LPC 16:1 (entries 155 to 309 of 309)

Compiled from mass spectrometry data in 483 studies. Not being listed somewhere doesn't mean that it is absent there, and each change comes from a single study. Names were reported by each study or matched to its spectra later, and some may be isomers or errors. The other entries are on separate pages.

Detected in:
  HepG2 cells (Homo sapiens): 1 study
  activated T cells (Homo sapiens): 1 study
  pancreatic islets (Homo sapiens): 1 study
  esophageal squamous cell carcinoma cells (Homo sapiens): 1 study
  brain organoids (Homo sapiens): 1 study
  nasal mucus (Homo sapiens): 1 study
  colorectum (Homo sapiens): 1 study
  OVCAR-8 cells (Homo sapiens): 1 study
  follicular fluid (Homo sapiens): 1 study
  cerebral cortex (Homo sapiens): 1 study
  corpus callosum (Homo sapiens): 1 study
  PANC-1 cells (Homo sapiens): 1 study
  SW1990 cells (Homo sapiens): 1 study
  forewing (Lycorma delicatula): 1 study
  anterior insular cortex (Macaca fascicularis): 1 study
  parietal cortex (Macaca fascicularis): 1 study
  primary visual cortex (Macaca fascicularis): 1 study
  blood plasma (Macaca fascicularis with Plasmodium knowlesi): 1 study
  bone marrow plasma (Macaca fascicularis with Plasmodium knowlesi): 1 study
  blood plasma (Macaca mulatta with Plasmodium coatneyi): 1 study
  bone marrow plasma (Macaca mulatta with Plasmodium knowlesi): 1 study
  hemolymph (Macrobrachium rosenbergii): 1 study
  hepatopancreas (Macrobrachium rosenbergii): 1 study
  intestinal contents (Micropterus salmoides): 1 study
  blood serum (Moschus berezovskii): 1 study
  glioblastoma (Mus musculus): 1 study
  cecal contents (Mus musculus with Clostridioides difficile): 1 study
  lung (Mus musculus): 1 study
  striatum (Mus musculus): 1 study
  enthesis interstitial fluid (Mus musculus): 1 study
  EO771 cells (Mus musculus): 1 study
  cancer-associated adipocytes (Mus musculus): 1 study
  femur (Mus musculus): 1 study
  heart left ventricle (Mus musculus): 1 study
  group 2 innate lymphoid cells (Mus musculus): 1 study
  feces (Mus musculus with Rhizopus microsporus): 1 study
  RAW264.7 cells (Mus musculus): 1 study
  hepatocellular carcinoma (Mus musculus): 1 study
  jejunum (Mus musculus): 1 study
  medial prefrontal cortex (Mus musculus): 1 study
  BV-2 cells (Mus musculus): 1 study
  skin wound (Mus musculus): 1 study
  feces (Mus musculus with Limosilactobacillus fermentum): 1 study
  spleen B cells (Mus musculus): 1 study
  tear fluid (Mus musculus): 1 study
  KPC cells (Mus musculus): 1 study
  feces (Mus musculus with Saccharomyces boulardii): 1 study
  MC3T3-E1 cells (Mus musculus): 1 study
  liver tumor (Mus musculus): 1 study
  colon contents (Mus musculus with Toxoplasma gondii): 1 study
  renal proximal tubule cells (Mus musculus): 1 study
  colonic contents (Mus musculus): 1 study
  gut contents (Mus musculus): 1 study
  stomach (Mus musculus): 1 study
  inner ear (Mus musculus): 1 study
  lens fiber cells (Mus musculus): 1 study
  epididymal white adipose tissue (Mus musculus): 1 study
  visceral white adipose tissue (Mus musculus): 1 study
  embryonic stem cells (Mus musculus): 1 study
  brown adipose tissue (Mus musculus): 1 study
  macrophages (Mus musculus): 1 study
  colon contents (Mus musculus with Trichinella spiralis): 1 study
  articular cartilage (Mus musculus): 1 study
  alveolar macrophages (Mus musculus): 1 study
  bone marrow stromal cells (Mus musculus): 1 study
  bone marrow monocytes (Mus musculus): 1 study
  ovary (Mytilus edulis): 1 study
  testis (Mytilus edulis): 1 study
  longissimus dorsi muscle (Oryctolagus cuniculus): 1 study
  abdominal aorta (Oryctolagus cuniculus): 1 study
  rumen fluid (Ovis aries): 1 study
  feces (Ovis aries): 1 study
  skeletal muscle satellite cells (Ovis aries): 1 study
  rumen contents (Ovis aries): 1 study
  longissimus dorsi muscle (Ovis aries): 1 study
  left ventricle (Papio anubis): 1 study
  mycelium (Penicillium italicum): 1 study
  cecal contents (Rattus norvegicus): 1 study
  colon (Rattus norvegicus): 1 study
  lung (Rattus norvegicus): 1 study
  myocardium (Rattus norvegicus): 1 study
  hippocampus (Rattus norvegicus): 1 study
  CTX TNA2 cells (Rattus norvegicus): 1 study
  liver (Silurus meridionalis): 1 study
  intestinal contents (Siniperca chuatsi): 1 study
  leaf (Solanum tuberosum): 1 study
  shoot (Solanum tuberosum): 1 study
  feces (Sus scrofa): 1 study
  colon contents (Sus scrofa): 1 study
  backfat (Sus scrofa): 1 study
  abdominal subcutaneous adipose tissue (Sus scrofa): 1 study
  perivascular adipose tissue (Sus scrofa): 1 study
  bone marrow adipose tissue (Sus scrofa): 1 study
  mesenteric adipose tissue (Sus scrofa): 1 study
  epicardial adipose tissue (Sus scrofa): 1 study
  omental adipose tissue (Sus scrofa): 1 study
  subcutaneous adipose tissue (Sus scrofa): 1 study
  intermuscular adipose tissue (Sus scrofa): 1 study
  mammary adipose tissue (Sus scrofa): 1 study
  pericardial adipose tissue (Sus scrofa): 1 study
  perirenal adipose tissue (Sus scrofa): 1 study
  retroperitoneal adipose tissue (Sus scrofa): 1 study
  longissimus dorsi muscle (Sus scrofa): 1 study
  liver (Sus scrofa): 1 study
  ileum (Sus scrofa): 1 study
  pupa (Telenomus remus): 1 study
  larva (Tenebrio molitor): 1 study
  larva (Thitarodes xiaojinensis): 1 study
  larva (Thitarodes xiaojinensis with Ophiocordyceps sinensis): 1 study
  feces (Trachemys scripta elegans): 1 study
  bloodstream form (Trypanosoma brucei): 1 study
  seminal plasma (Tursiops truncatus): 1 study
  blubber (Tursiops truncatus): 1 study
  mycelium (Verticillium dahliae): 1 study

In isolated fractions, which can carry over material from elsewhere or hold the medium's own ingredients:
  flight muscle, mitochondria (Drosophila melanogaster): 1 study
  Huh7 cells, Golgi apparatus (Homo sapiens): 1 study
  PANC-1 cells, culture medium (Homo sapiens): 1 study
  adipocytes, culture medium (Homo sapiens): 1 study
  bone marrow, blood plasma (Macaca mulatta with Plasmodium knowlesi): 1 study
  hepatocytes, lipid droplets (Mus musculus): 1 study

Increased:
  abdominal aorta of New Zealand white rabbits | balloon-injury atherosclerosis vs sham operation | 6.9-fold (n=6)
  EDTA blood plasma of adults | 6 months after COVID-19 hospitalization vs healthy controls | 1.7-fold (n=28)
  EDTA blood plasma of adults | 6-month convalescence vs acute COVID-19 | 1.8-fold (n=117)
  blood serum of C57BL/6 mice with cerulein-induced acute pancreatitis | Saccharomyces boulardii vs none, both with acute pancreatitis | 1.5-fold (n=6)
  blood serum of dairy goats | heat stress vs normal control | 1.6-fold (n=6)
  splenic CD8+ T cells from 8-week-old C57BL/6J mice, cultured in vitro | 48 h activation vs naive (0 h) | 2.4-fold (n=3)
  mouse EO771 breast cancer cells | palmitoleic acid (5 µM, 2 days) vs DMSO | 2.5-fold (n=3)
  feces of mice | antibiotic treatment vs none, both PRV-infected (2 dpi) | 5.5-fold (n=4)
  human HepG2 hepatoma cells | palmitate (0.25 mM, 24 h) vs untreated | 1.6-fold (n=3)
  human meningioma tumour tissue | grade III (anaplastic) vs grade I (benign) meningioma | 2.8-fold (n=6)
  human meningioma tumour tissue | grade II (atypical) vs grade I (benign) meningioma | 1.7-fold (n=16)
  cultured skeletal muscle satellite cells isolated from longissimus dorsi of 1-day-old Hu sheep | insulin adipogenic induction vs uninduced | 1.7-fold (n=6)
  tubers of 'Tiegun' yam (Dioscorea polystachya) | 120 vs 90 days after planting | 5.2-fold (n=6)
  tubers of 'Tiegun' yam (Dioscorea polystachya) | 150 vs 90 days after planting | 7.6-fold (n=6)
  tubers of 'Tiegun' yam (Dioscorea polystachya) | 180 vs 90 days after planting | 20-fold (n=6)
  bodies (thorax and abdomen) of adult male Drosophila melanogaster (w1118CS) | high sugar diet (7 days) vs control diet, both fasted | 1.6-fold (n=5)
  bodies (thorax and abdomen) of adult male Drosophila melanogaster (w1118CS) | high sugar diet (7 days) vs control diet, both refed with glucose | 1.7-fold (n=5)

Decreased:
  cisplatin-resistant human A2780/DDP ovarian cancer cells | cisplatin (10 µM, 24 h) vs control | 2.3-fold (n=3)
  human T cells expanded in culture from peripheral blood mononuclear cells after anti-CD3/CD28 activation | 10 mM lactic acid vs control medium (12 days) | 1.8-fold (n=4)
  human blood plasma | FH-deficient RCC vs no-tumor controls | 3-fold (n=10)
  human blood plasma | FH-deficient RCC vs FH-wildtype RCC | 2.9-fold (n=10)
  blood plasma of rhesus macaques (Macaca mulatta) infected with Plasmodium knowlesi sporozoites | necropsy vs time point 1 of Plasmodium knowlesi infection | 3.6-fold (n=4)
  serum of Sprague-Dawley rats | forced-swimming fatigue vs normal control | 1.7-fold (n=3)
  interscapular brown adipose tissue of mice | high-MUFA diet vs low-fat diet, both at room temperature | 1.6-fold (n=5)
  cecal contents of C57 mice | DSS-induced colitis vs healthy control | 4.7-fold (n=8)
  human corneal epithelial cells | blue-light exposure vs control | 2-fold (n=6)
  feces of mice | fecal microbiota transplantation vs none after antibiotics, both PRV-infected (2 dpi) | 7-fold (n=4)
  heart tissue of mice | two-hit HFpEF (high-fat diet + L-NAME) vs control | 2-fold (n=3)
  heart of mice | Taz knockout vs wild type, both on control chow | 3-fold (n=6)
  surgically resected human kidney tissue from clear cell renal cell carcinoma patients | ccRCC tumour vs adjacent normal kidney | 2.3-fold (n=11)
  liver of male mice fed a high-fat, high-fructose, cholesterol-rich diet | hepatocyte PGC-1α4 overexpression vs Alb-Cre control, males on MASLD diet | 1.7-fold (n=11)
  liver of male ICR mice | tetracycline vs saline | 2.1-fold (n=7)
  right hepatic lobe of mice | low-dose etomidate vs control | 1.8-fold (n=5)
  liver of adult male C57BL/6J mice | high-fat diet vs standard diet, wild type | 1.5-fold (n=5)
  human Ramos Burkitt lymphoma cells | BCR knockout vs wild type, untreated | 1.8-fold (n=4)